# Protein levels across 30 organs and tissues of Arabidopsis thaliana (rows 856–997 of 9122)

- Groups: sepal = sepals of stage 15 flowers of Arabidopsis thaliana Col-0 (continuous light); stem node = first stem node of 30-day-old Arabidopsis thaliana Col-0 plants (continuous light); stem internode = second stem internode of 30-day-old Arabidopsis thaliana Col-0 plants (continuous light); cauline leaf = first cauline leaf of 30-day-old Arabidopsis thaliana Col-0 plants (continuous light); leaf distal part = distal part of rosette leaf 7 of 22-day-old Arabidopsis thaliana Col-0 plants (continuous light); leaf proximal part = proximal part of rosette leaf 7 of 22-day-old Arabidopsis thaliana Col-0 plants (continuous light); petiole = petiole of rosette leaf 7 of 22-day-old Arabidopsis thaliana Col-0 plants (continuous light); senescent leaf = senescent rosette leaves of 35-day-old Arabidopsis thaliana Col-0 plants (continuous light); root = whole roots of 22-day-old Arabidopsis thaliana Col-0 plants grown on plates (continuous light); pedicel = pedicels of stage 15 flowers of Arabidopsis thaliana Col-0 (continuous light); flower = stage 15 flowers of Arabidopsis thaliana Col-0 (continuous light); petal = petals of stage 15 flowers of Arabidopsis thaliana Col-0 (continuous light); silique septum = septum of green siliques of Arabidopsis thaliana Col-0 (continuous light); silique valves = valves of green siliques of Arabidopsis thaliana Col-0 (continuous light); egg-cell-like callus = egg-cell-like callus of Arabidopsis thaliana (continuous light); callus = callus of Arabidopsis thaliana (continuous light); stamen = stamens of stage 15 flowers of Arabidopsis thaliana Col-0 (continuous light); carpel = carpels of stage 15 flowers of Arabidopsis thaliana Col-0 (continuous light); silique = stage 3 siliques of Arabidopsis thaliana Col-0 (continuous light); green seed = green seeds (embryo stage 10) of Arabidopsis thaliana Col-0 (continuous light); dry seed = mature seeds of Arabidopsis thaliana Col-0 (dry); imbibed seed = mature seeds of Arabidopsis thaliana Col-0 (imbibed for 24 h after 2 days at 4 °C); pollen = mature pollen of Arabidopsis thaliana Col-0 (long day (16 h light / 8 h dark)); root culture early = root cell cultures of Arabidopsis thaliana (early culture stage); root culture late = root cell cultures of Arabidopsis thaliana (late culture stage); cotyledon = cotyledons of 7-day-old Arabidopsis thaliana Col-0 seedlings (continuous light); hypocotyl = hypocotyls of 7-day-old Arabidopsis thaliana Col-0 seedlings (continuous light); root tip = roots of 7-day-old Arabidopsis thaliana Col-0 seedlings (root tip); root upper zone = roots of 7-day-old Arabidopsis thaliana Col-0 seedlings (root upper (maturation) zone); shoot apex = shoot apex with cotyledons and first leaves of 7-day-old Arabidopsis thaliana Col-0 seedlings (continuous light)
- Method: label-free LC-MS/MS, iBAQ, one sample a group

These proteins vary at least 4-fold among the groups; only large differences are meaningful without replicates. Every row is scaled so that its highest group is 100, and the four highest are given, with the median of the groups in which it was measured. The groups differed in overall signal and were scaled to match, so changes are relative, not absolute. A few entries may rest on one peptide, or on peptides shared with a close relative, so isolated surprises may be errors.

| Gene | Description | Levels |
| --- | --- | --- |
| SDP6 | Glycerol-3-phosphate dehydrogenase SDP6, mitochondrial | pollen (100), stamen (28), silique valves (18), silique septum (12), median of 30 (5) |
| AT1G29250 |  | pollen (100), egg-cell-like callus (28), dry seed (25), imbibed seed (24), median of 30 (11) |
| NADP-ME3 | NADP-dependent malic enzyme 3 | pollen (100), stamen (22), flower (6), petal (4), median of 27 (<1) |
| At4g10440 | Probable methyltransferase PMT17 | pollen (100), stamen (18), flower (5), petal (3), median of 30 (<1) |
| At1g63660 | GMP synthase [glutamine-hydrolyzing] | root culture early (100), root culture late (46), cotyledon (21), callus (17), median of 30 (7) |
| LLP | Lectin-like protein | leaf proximal part (100), leaf distal part (60), senescent leaf (40), petiole (38), median of 27 (1) |
| RABH1B | Ras-related protein RABH1b | pollen (100), stamen (38), petiole (34), cauline leaf (33), median of 30 (22) |
| At4g12130 | Putative transferase At4g12130, mitochondrial | pollen (100), imbibed seed (46), dry seed (33), stamen (18), median of 30 (3) |
| CSY4 | Citrate synthase 4, mitochondrial | pollen (100), dry seed (67), senescent leaf (52), imbibed seed (49), median of 30 (24) |
| LRX4 | Leucine-rich repeat extensin-like protein 4 | silique septum (100), silique valves (76), senescent leaf (75), stem node (49), median of 30 (27) |
| SEC13B | Protein transport protein SEC13 homolog B | pollen (100), stamen (28), root tip (21), root upper zone (18), median of 30 (11) |
| At1g15320 | Seed dormancy control protein | root upper zone (100), root (74), senescent leaf (71), leaf distal part (63), median of 30 (28) |
| CML42 | Calcium-binding protein CML42 | pollen (100), stamen (19), flower (5), root tip (5), median of 27 (1) |
| TBL38 |  | silique septum (100), silique valves (21), green seed (16), petal (12), median of 30 (2) |
| PPI1 | Proton pump-interactor 1 | pollen (100), green seed (64), imbibed seed (44), dry seed (42), median of 30 (11) |
| PER30 | Peroxidase 30 | callus (100), egg-cell-like callus (59), root (59), root upper zone (52), median of 29 (<1) |
| At1g26850 | Probable methyltransferase PMT2 | pollen (100), stamen (20), pedicel (15), silique (15), median of 30 (9) |
| At5g35660 | Uncharacterized protein At5g35660 | dry seed (100), imbibed seed (44), root culture early (<1), pollen (<1), median of 10 (<1) |
| CYP38 | Peptidyl-prolyl cis-trans isomerase CYP38, chloroplastic | cotyledon (100), senescent leaf (98), cauline leaf (93), leaf proximal part (74), median of 30 (12) |
| RPS7A | Small ribosomal subunit protein eS7z | imbibed seed (100), pollen (76), dry seed (74), egg-cell-like callus (58), median of 30 (33) |
| PIP1-5 | Probable aquaporin PIP1-5 | petal (100), silique valves (98), silique septum (51), sepal (49), median of 30 (15) |
| ALDH2B4 | Aldehyde dehydrogenase family 2 member B4, mitochondrial | senescent leaf (100), silique valves (88), silique septum (79), dry seed (79), median of 30 (38) |
| LOX1 | Linoleate 9S-lipoxygenase 1 | silique septum (100), silique valves (82), callus (35), carpel (23), median of 30 (4) |
| At1g09310 | T31J12.3 protein | cotyledon (100), leaf distal part (92), pedicel (90), leaf proximal part (84), median of 29 (11) |
| XYL1 | Alpha-xylosidase 1 | petal (100), dry seed (86), silique valves (83), imbibed seed (78), median of 30 (36) |
| At2g46140 | Desiccation-related protein At2g46140 | pollen (100), stamen (24), root culture early (16), root tip (12), median of 30 (3) |
| RPS24A | Small ribosomal subunit protein eS24z | green seed (100), imbibed seed (88), pollen (78), pedicel (71), median of 30 (38) |
| HSP90-5 | Heat shock protein 90-5, chloroplastic | cotyledon (100), shoot apex (89), leaf distal part (67), leaf proximal part (52), median of 30 (21) |
| RPL13AA | Large ribosomal subunit protein uL13z | pollen (100), carpel (59), pedicel (55), silique (51), median of 30 (29) |
| AAC2 | ADP,ATP carrier protein 2, mitochondrial | pollen (100), stamen (62), root culture early (58), imbibed seed (51), median of 30 (28) |
| RPL21 | Large ribosomal subunit protein bL21c | cotyledon (100), leaf distal part (66), shoot apex (56), cauline leaf (52), median of 30 (9) |
| At1g24360 | 3-oxoacyl-[acyl-carrier-protein] reductase, chloroplastic | green seed (100), dry seed (97), imbibed seed (82), leaf proximal part (36), median of 30 (23) |
| At1g54690 | Probable histone H2AXb | silique septum (100), dry seed (83), imbibed seed (61), callus (44), median of 30 (24) |
| At3g01980 | NAD(P)-binding Rossmann-fold superfamily protein | petal (100), stamen (77), flower (27), sepal (19), median of 30 (2) |
| ELF5A-3 | Eukaryotic translation initiation factor 5A-3 | imbibed seed (100), dry seed (75), green seed (42), silique septum (19), median of 30 (9) |
| FKBP16-3 | Peptidyl-prolyl cis-trans isomerase FKBP16-3, chloroplastic | cauline leaf (100), silique valves (76), cotyledon (60), leaf distal part (51), median of 30 (10) |
| EBP1 | ERBB-3 BINDING PROTEIN 1 | pollen (100), imbibed seed (100), dry seed (80), root culture early (66), median of 30 (39) |
| At2g44560 | Endoglucanase 14 | pollen (100), stamen (16), petal (4), imbibed seed (4), median of 28 (<1) |
| At5g02560 | Probable histone H2A.4 | silique septum (100), dry seed (57), green seed (28), stem internode (25), median of 30 (8) |
| At3g15020 | Malate dehydrogenase 2, mitochondrial | pollen (100), stamen (31), silique septum (30), dry seed (28), median of 30 (8) |
| rps8 | Small ribosomal subunit protein uS8c | cotyledon (100), shoot apex (75), cauline leaf (57), leaf distal part (46), median of 29 (7) |
| GAL1 | Galactokinase | pollen (100), stamen (27), leaf proximal part (19), cauline leaf (19), median of 30 (15) |
| CDSP32 | Thioredoxin-like protein CDSP32, chloroplastic | cotyledon (100), leaf distal part (74), shoot apex (70), leaf proximal part (56), median of 30 (5) |
| ESFL8 | EMBRYO SURROUNDING FACTOR 1-like protein 8 | pollen (100), stamen (9), flower (1), sepal (<1), median of 14 (<1) |
| RPS25E | Small ribosomal subunit protein eS25w | pollen (100), green seed (71), imbibed seed (57), root tip (48), median of 30 (22) |
| At2g34810 | Berberine bridge enzyme-like 16 | silique valves (100), sepal (77), senescent leaf (51), silique septum (36), median of 30 (6) |
| OBAP1B | Oil body-associated protein 1B | pollen (100), dry seed (27), imbibed seed (19), stamen (14), median of 23 (<1) |
| SBT1.4 | Subtilisin-like protease SBT1.4 | senescent leaf (100), dry seed (97), silique valves (91), imbibed seed (83), median of 30 (27) |
| ALEU | Thiol protease aleurain | silique valves (100), senescent leaf (93), sepal (64), silique septum (47), median of 30 (14) |
| RPS17 | Small ribosomal subunit protein uS17c | shoot apex (100), leaf distal part (99), cotyledon (93), leaf proximal part (83), median of 30 (12) |
| At3g04190 | Germin-like protein subfamily 1 member 5 | imbibed seed (100), green seed (82), dry seed (36), silique septum (6), median of 29 (<1) |
| KTI5 | Kunitz trypsin inhibitor 5 | root upper zone (100), root (98), root tip (38), imbibed seed (31), median of 30 (5) |
| PDIL1-2 | Protein disulfide isomerase-like 1-2 | imbibed seed (100), dry seed (96), green seed (78), pollen (66), median of 30 (17) |
| JAL11 | Jacalin-related lectin 11 | cotyledon (100), hypocotyl (45), shoot apex (39), petiole (<1), median of 30 (<1) |
| At1g49750 | At1g49750 | cauline leaf (100), senescent leaf (92), leaf proximal part (88), leaf distal part (69), median of 29 (7) |
| AVP1 | Pyrophosphate-energized vacuolar membrane proton pump 1 | pollen (100), cotyledon (95), cauline leaf (84), stem internode (84), median of 30 (51) |
| PER37 | Peroxidase 37 | callus (100), root culture late (57), root (47), root upper zone (44), median of 30 (1) |
| MDH2 | Malate dehydrogenase 2, cytoplasmic | pollen (100), stamen (27), green seed (26), root culture early (26), median of 30 (5) |
| FUM1 | Fumarate hydratase 1, mitochondrial | pollen (100), stamen (27), senescent leaf (26), silique septum (25), median of 30 (17) |
| PER56 | Peroxidase 56 | green seed (100), dry seed (68), root (17), root upper zone (9), median of 29 (<1) |
| At2g37660 | Uncharacterized protein At2g37660, chloroplastic | cotyledon (100), cauline leaf (100), leaf proximal part (94), leaf distal part (90), median of 30 (22) |
| CAD5 | Cinnamyl alcohol dehydrogenase 5 | stem node (100), silique septum (78), senescent leaf (78), stem internode (75), median of 30 (9) |
| At5g01650 | Tautomerase/MIF superfamily protein | dry seed (100), imbibed seed (80), leaf proximal part (61), leaf distal part (51), median of 30 (21) |
| PME48 | Probable pectinesterase 48 | pollen (100), stamen (40), flower (11), petal (8), median of 22 (<1) |
| ASP5 | Aspartate aminotransferase, chloroplastic | cotyledon (100), leaf proximal part (98), cauline leaf (98), silique valves (89), median of 30 (45) |
| CAD8 | Cinnamyl alcohol dehydrogenase 8 | pollen (100), senescent leaf (25), stamen (21), sepal (17), median of 27 (<1) |
| COX5B-1 | Cytochrome c oxidase subunit 5b-1, mitochondrial | pollen (100), dry seed (35), stamen (28), silique valves (26), median of 30 (14) |
| At2g22805 | Putative defensin-like protein 189 | pollen (100), stamen (9), cauline leaf (2), flower (2), median of 16 (<1) |
| TIF3I1 | Eukaryotic translation initiation factor 3 subunit I | pollen (100), root culture early (74), egg-cell-like callus (58), root upper zone (56), median of 30 (39) |
| CPX1 | Coproporphyrinogen-III oxidase 1, chloroplastic | cotyledon (100), leaf proximal part (82), leaf distal part (77), shoot apex (72), median of 30 (17) |
| rps5 | Small ribosomal subunit protein uS5c | cotyledon (100), shoot apex (80), leaf distal part (73), leaf proximal part (69), median of 30 (5) |
| GSTU13 | Glutathione S-transferase U13 | senescent leaf (100), stem node (63), root (48), petiole (47), median of 30 (17) |
| CYTC-2 | Cytochrome c-2 | pollen (100), silique septum (11), stamen (10), sepal (6), median of 30 (1) |
| AT2S2 | 2S seed storage protein 2 | green seed (100), dry seed (26), imbibed seed (3), silique valves (<1), median of 14 (<1) |
| ASD1 | Alpha-L-arabinofuranosidase 1 | sepal (100), silique valves (88), silique septum (64), petal (55), median of 30 (8) |
| FQR1 | NAD(P)H dehydrogenase (quinone) FQR1 | stem node (100), root (99), stem internode (98), silique septum (92), median of 30 (44) |
| At3g18280 | (thale cress) hypothetical protein | egg-cell-like callus (100), callus (74), root culture late (28), pedicel (10), median of 28 (<1) |
| At4g20460 | Probable UDP-arabinose 4-epimerase 3 | pollen (100), stamen (15), green seed (5), flower (4), median of 30 (<1) |
| VTE3 | 2-methyl-6-phytyl-1,4-hydroquinone methyltransferase, chloroplastic | cotyledon (100), leaf proximal part (75), shoot apex (62), leaf distal part (62), median of 30 (24) |
| CML13 | Probable calcium-binding protein CML13 | pollen (100), stamen (59), pedicel (55), stem internode (48), median of 30 (23) |
| DEGP1 | Protease Do-like 1, chloroplastic | cauline leaf (100), silique valves (100), leaf proximal part (78), senescent leaf (60), median of 30 (14) |
| At3g03100 | Probable NADH dehydrogenase [ubiquinone] 1 alpha subcomplex subunit 12 | pollen (100), stamen (30), sepal (22), pedicel (21), median of 30 (16) |
| AT1G15140 |  | cauline leaf (100), cotyledon (85), leaf distal part (61), leaf proximal part (60), median of 30 (9) |
| CDA1 | Cytidine deaminase 1 | green seed (100), silique valves (100), silique septum (91), sepal (29), median of 30 (8) |
| RPL6A | Large ribosomal subunit protein eL6z | pollen (100), leaf distal part (90), green seed (88), root culture early (73), median of 30 (39) |
| AMC4 | Metacaspase-4 | pollen (100), root (50), stem internode (47), petiole (43), median of 30 (28) |
| RPL13AB | Large ribosomal subunit protein uL13y | pollen (100), root culture early (42), carpel (38), green seed (37), median of 30 (24) |
| EXPA1 | Expansin-A1 | stamen (100), petal (94), cotyledon (81), sepal (79), median of 30 (27) |
| FBA3 | Fructose-bisphosphate aldolase 3, chloroplastic | egg-cell-like callus (100), root (80), green seed (71), callus (70), median of 30 (38) |
| RBG8 | Glycine-rich RNA-binding protein 8 | dry seed (100), imbibed seed (46), pollen (38), root upper zone (36), median of 30 (17) |
| AT1G20225 |  | dry seed (100), imbibed seed (85), senescent leaf (37), green seed (22), median of 30 (8) |
| SDF2 | Stromal cell-derived factor 2-like protein | pollen (100), stamen (38), green seed (38), petal (25), median of 30 (15) |
| At3g23300 | Probable methyltransferase PMT1 | pollen (100), stamen (26), petiole (19), petal (16), median of 30 (9) |
| At3g08740 | Elongation factor P (EF-P) family protein | cotyledon (100), cauline leaf (72), leaf proximal part (70), leaf distal part (69), median of 30 (10) |
| GSTU5 | Glutathione S-transferase U5 | leaf proximal part (100), leaf distal part (47), imbibed seed (45), cauline leaf (44), median of 30 (10) |
| At3g28820 | Mediator of RNA polymerase II transcription subunit-like protein, putative (DUF1216) | pollen (100), stamen (19), petal (3), flower (3), median of 27 (<1) |
| CYP83A1 | Cytochrome P450 83A1 | silique septum (100), cauline leaf (63), stem node (46), petiole (34), median of 30 (1) |
| BTR1 | Protein BTR1 | pollen (100), imbibed seed (68), dry seed (59), leaf proximal part (55), median of 30 (31) |
| PER50 | Peroxidase 50 | green seed (100), root (18), root upper zone (18), senescent leaf (16), median of 30 (2) |
| GRF10 | 14-3-3-like protein GF14 epsilon | pollen (100), dry seed (71), pedicel (58), sepal (57), median of 30 (33) |
| At1g33590 | Leucine-rich repeat (LRR) family protein | silique valves (100), senescent leaf (91), callus (80), silique septum (76), median of 30 (25) |
| EMB3003 | Dihydrolipoyllysine-residue acetyltransferase component 5 of pyruvate dehydrogenase complex, chloroplastic | green seed (100), petal (42), cotyledon (40), imbibed seed (35), median of 30 (19) |
| At1g68590 | Small ribosomal subunit protein cS23z | cotyledon (100), shoot apex (69), leaf proximal part (51), leaf distal part (44), median of 29 (4) |
| At5g62750 | Uncharacterized protein | pollen (100), stamen (24), sepal (<1), petal (<1), median of 8 (<1) |
| LTI65 | Low-temperature-induced 65 kDa protein | dry seed (100), imbibed seed (68), green seed (<1), leaf distal part (<1), median of 25 (<1) |
| RPL22B | Large ribosomal subunit protein eL22z | pollen (100), dry seed (96), imbibed seed (77), silique septum (74), median of 30 (45) |
| RTNLB2 | Reticulon-like protein B2 | dry seed (100), imbibed seed (67), pollen (57), green seed (54), median of 30 (21) |
| AHA9 | ATPase 9, plasma membrane-type | pollen (100), stamen (20), flower (3), petal (3), median of 30 (<1) |
| At1g02813 | Uncharacterized protein | pollen (100), stamen (64), flower (4), petal (2), median of 20 (<1) |
| PER65 | Peroxidase 65 | pollen (100), stamen (27), flower (5), petal (4), median of 22 (<1) |
| NSP4 | Thiohydroximate-O-sulfate sulfur/sulfate-lyase (nitrile-forming) NSP4 | hypocotyl (100), root upper zone (99), root (98), root tip (39), median of 30 (4) |
| DHAR2 | Glutathione S-transferase DHAR2 | pollen (100), root tip (33), stamen (25), root upper zone (24), median of 30 (11) |
| At5g13980 | Probable alpha-mannosidase At5g13980 | dry seed (100), imbibed seed (75), silique valves (54), silique septum (40), median of 30 (16) |
| IDH1 | Isocitrate dehydrogenase [NAD] regulatory subunit 1, mitochondrial | pollen (100), senescent leaf (99), cauline leaf (83), silique septum (74), median of 30 (46) |
| ATTLL1 |  | petiole (100), hypocotyl (68), senescent leaf (57), cotyledon (56), median of 30 (<1) |
| At1g04670 | Uncharacterized protein | pollen (100), stamen (20), flower (4), petal (4), median of 17 (<1) |
| NIT3 | Nitrilase 3 | silique valves (100), sepal (43), silique septum (39), cauline leaf (38), median of 30 (21) |
| ALIS3 | ALA-interacting subunit 3 | pollen (100), stem node (9), stamen (5), root (5), median of 30 (2) |
| TUBA3 |  | stem node (100), root culture late (98), stem internode (87), cauline leaf (74), median of 30 (36) |
| JAL23 | Jacalin-related lectin 23 | stem node (100), petiole (70), stem internode (65), pedicel (60), median of 29 (8) |
| At5g58330 | Malate dehydrogenase [NADP], chloroplastic | cotyledon (100), leaf distal part (77), leaf proximal part (76), cauline leaf (70), median of 30 (18) |
| At4g02580 | NADH dehydrogenase [ubiquinone] flavoprotein 2, mitochondrial | pollen (100), silique septum (48), stamen (47), root culture early (46), median of 30 (27) |
| GLYK | D-glycerate 3-kinase, chloroplastic | cotyledon (100), cauline leaf (77), leaf distal part (61), leaf proximal part (57), median of 30 (6) |
| AT5G13420 |  | dry seed (100), egg-cell-like callus (98), root culture late (88), imbibed seed (86), median of 30 (29) |
| HSP70-10 | Heat shock 70 kDa protein 10, mitochondrial | dry seed (100), imbibed seed (97), pollen (67), callus (58), median of 30 (21) |
| MLS | Malate synthase | imbibed seed (100), dry seed (86), hypocotyl (1), root tip (<1), median of 30 (<1) |
| PGM1 | 2,3-bisphosphoglycerate-independent phosphoglycerate mutase 1 | root upper zone (100), root (85), pollen (71), root tip (68), median of 30 (28) |
| MP3 | Probable steroid-binding protein 3 | stem node (100), petiole (99), stem internode (87), dry seed (84), median of 30 (35) |
| EMB1467 | NADH dehydrogenase [ubiquinone] iron-sulfur protein 1, mitochondrial | pollen (100), stamen (41), root upper zone (37), silique valves (36), median of 30 (25) |
| FTRC | Ferredoxin-thioredoxin reductase catalytic chain, chloroplastic | cotyledon (100), cauline leaf (89), leaf distal part (71), leaf proximal part (68), median of 30 (10) |
| At2g20360 | NADH dehydrogenase [ubiquinone] 1 alpha subcomplex subunit 9, mitochondrial | pollen (100), stamen (40), root upper zone (38), silique septum (37), median of 30 (27) |
| CP29A | 29 kDa ribonucleoprotein, chloroplastic | shoot apex (100), cotyledon (92), leaf distal part (84), leaf proximal part (55), median of 30 (7) |
| BFRUCT4 | Acid beta-fructofuranosidase 4, vacuolar | pollen (100), silique valves (58), stamen (38), silique septum (33), median of 30 (15) |
| At5g48900 | Probable pectate lyase 20 | petal (100), stamen (51), pedicel (26), hypocotyl (25), median of 30 (4) |
| At3g16190 | Probable inactive nicotinamidase At3g16190 | dry seed (100), imbibed seed (81), green seed (25), senescent leaf (12), median of 29 (2) |
| AT5G44020 |  | cotyledon (100), leaf distal part (77), leaf proximal part (76), cauline leaf (66), median of 30 (11) |
| At2g20490 | H/ACA ribonucleoprotein complex subunit 3-like protein | root culture early (100), callus (61), root culture late (60), silique (55), median of 30 (10) |
| At4g27530 | (thale cress) hypothetical protein | imbibed seed (100), dry seed (69), hypocotyl (<1), pollen (<1), median of 17 (<1) |
| PDC2 | Pyruvate decarboxylase 2 | senescent leaf (100), imbibed seed (59), stem node (44), stem internode (32), median of 30 (18) |
| COX2 | Cytochrome c oxidase subunit 2 | pollen (100), leaf proximal part (54), silique septum (53), imbibed seed (46), median of 30 (23) |
| CBR2 | NADH-cytochrome b5 reductase-like protein | pollen (100), senescent leaf (69), stem node (49), stamen (45), median of 30 (30) |
| BIP3 | Heat shock 70 kDa protein BIP3 | cotyledon (100), green seed (20), pollen (4), cauline leaf (3), median of 30 (<1) |